Title: Polar metabolites detected in shoots of unstressed Lotus filicaulis

Lotus filicaulis is a wild diploid species closely related to the model legume Lotus japonicus. Complete shoots of control plants grown in soil for about a month without added salt were sampled. Their methanol/chloroform polar extracts were derivatized and measured by GC-TOF mass spectrometry as the reference condition in a multi-species salt-stress study.

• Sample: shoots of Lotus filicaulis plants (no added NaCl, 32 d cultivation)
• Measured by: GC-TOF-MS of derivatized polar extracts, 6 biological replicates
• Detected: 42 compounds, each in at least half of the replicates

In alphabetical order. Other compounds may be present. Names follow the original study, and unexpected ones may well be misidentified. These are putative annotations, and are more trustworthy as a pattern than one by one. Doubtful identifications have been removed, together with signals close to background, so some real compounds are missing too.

• 2-Isopropylmalic acid
• 3-Cyanoalanine
• 3-Hydroxy-3-methylglutaric acid
• 4-Hydroxybenzoic acid
• 4-Hydroxycinnamic acid
• 4-O-Methyl-myo-inositol
• Alanine
• Asparagine
• Azelaic acid
• beta-Alanine
• Caffeic acid
• Dehydroascorbic acid
• Erythronic acid
• Erythronolactone
• Ferulic acid
• Fructose
• Fumaric acid
• Galactaric acid
• Galactinol
• Galactonic acid
• Glucaric acid
• Gluconolactone
• Glucose
• Glutamic acid
• Glyceric acid
• Glycerophosphoglycerol
• Gulonic acid
• Inositol 1-phosphate
• Malonic acid
• Methyl glucoside
• myo-Inositol
• Oxalic acid
• Palmitic acid
• Pinitol
• Pipecolic acid
• Putrescine
• Raffinose
• Serine
• Threonic acid
• Threonine
• Trehalose
• Uric acid

Pipecolic acid, a lysine-derived compound involved in plant defence signalling, is detected alongside asparagine, glutamic acid and 3-cyanoalanine. The legume cyclitols pinitol and ononitol are also present, as are trehalose and the raffinose-pathway sugars galactinol and raffinose.